**N-Acetylaspartylglutamic acid**

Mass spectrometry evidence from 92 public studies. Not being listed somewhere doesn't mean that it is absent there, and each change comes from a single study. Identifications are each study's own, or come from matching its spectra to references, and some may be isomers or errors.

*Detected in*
• blood plasma (Homo sapiens)	12 studies
• brain (Mus musculus)	10 studies
• blood serum (Mus musculus)	10 studies
• blood serum (Homo sapiens)	6 studies
• urine (Homo sapiens)	5 studies
• hippocampus (Mus musculus)	4 studies
• testis (Mus musculus)	2 studies
• gastrocnemius muscle (Mus musculus)	2 studies
• cerebral cortex (Mus musculus)	2 studies
• quadriceps muscle (Mus musculus)	2 studies
• heart (Mus musculus)	2 studies
• skeletal muscle (Capra hircus)	1 study
• ovary (Capra hircus)	1 study
• uterus (Capra hircus)	1 study
• brain (Eleutheronema tetradactylum)	1 study
• HEK293 cells (Homo sapiens)	1 study
• brain organoids (Homo sapiens)	1 study
• cerebrospinal fluid (Homo sapiens)	1 study
• monocytes (Homo sapiens)	1 study
• Ramos cells (Homo sapiens)	1 study
• B cells (Homo sapiens)	1 study
• B cells (Homo sapiens with Human gammaherpesvirus 4)	1 study
• PC-3M cells (Homo sapiens)	1 study
• patient-derived xenograft tumor (Homo sapiens with Mus musculus)	1 study
• breast tumor (Homo sapiens)	1 study
• meconium (Homo sapiens)	1 study
• feces (Homo sapiens)	1 study
• SCC13 cells (Homo sapiens)	1 study
• MCF-7 cells (Homo sapiens)	1 study
• MDA-MB-231 cells (Homo sapiens)	1 study
• glioblastoma xenograft (Homo sapiens with Mus musculus)	1 study
• H9 embryonic stem cells (Homo sapiens)	1 study
• colorectum (Homo sapiens)	1 study
• pancreas (Homo sapiens)	1 study
• Panc 10.05 cells (Homo sapiens)	1 study
• anterior insular cortex (Macaca fascicularis)	1 study
• parietal cortex (Macaca fascicularis)	1 study
• primary visual cortex (Macaca fascicularis)	1 study
• colon (Macaca fascicularis)	1 study
• glioblastoma (Mus musculus)	1 study
• lung (Mus musculus)	1 study
• heart left ventricle (Mus musculus)	1 study
• hepatocellular carcinoma (Mus musculus)	1 study
• medial prefrontal cortex (Mus musculus)	1 study
• frontal lobe (Mus musculus)	1 study
• colon (Mus musculus)	1 study
• 4T1 tumor (Mus musculus)	1 study
• blood plasma (Mus musculus)	1 study
• lens (Mus musculus)	1 study
• lens fiber cells (Mus musculus)	1 study
• skeletal muscle (Mus musculus)	1 study
• visceral white adipose tissue (Mus musculus)	1 study
• embryonic stem cells (Mus musculus)	1 study
• prostate (Mus musculus)	1 study
• placenta (Mus musculus)	1 study
• fetal serum (Mus musculus)	1 study
• cecal contents (Mus musculus)	1 study
• striatum (Mus musculus)	1 study
• liver (Mus musculus)	1 study
• longissimus dorsi muscle (Ovis aries)	1 study
• brain (Rattus norvegicus)	1 study
• trigeminal nucleus caudalis (Rattus norvegicus)	1 study
• hippocampus (Rattus norvegicus)	1 study
• blood serum (Sus scrofa)	1 study
• heart (Sus scrofa)	1 study

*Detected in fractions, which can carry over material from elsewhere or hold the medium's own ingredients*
• glioblastoma stem cells, culture medium (Homo sapiens)	1 study
• glioblastoma stem cells, culture medium (Homo sapiens with Rattus norvegicus)	1 study
• brain organoids, culture medium (Rattus norvegicus)	1 study

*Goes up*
• Coxsackievirus A6 infection (5 dpi) vs uninfected, in brain of ICR mice: 1.8x (n=6)
• embryonic day 19.5 vs 15.5, in brain of mouse embryos in late gestation: 1.7x (n=6)
• antibiotic treatment vs untreated, in feces of female C57BL/6J mice: quantified only in antibiotics (n=8)
• PRODH knockdown vs scrambled shRNA, naive state (RSeT), in human H9 embryonic stem cells: 1.5x (n=6)

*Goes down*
• middle cerebral artery occlusion stroke vs sham surgery, in brain of rats: 2.6x (n=6)
• PDAC tumor vs non-tumor pancreatic tissue, in pancreatic tissue from patients with pancreatic ductal adenocarcinoma: 3.1x (n=33)
• KMT9α siRNA knockdown vs control siRNA (72 h), in human PC-3M prostate cancer cells: 1.7x (n=6)
• Hi-MYC vs wild type, both on high-fat diet, in dorsolateral prostate lobes of 24-week-old FVB mice: 2.1x (n=6)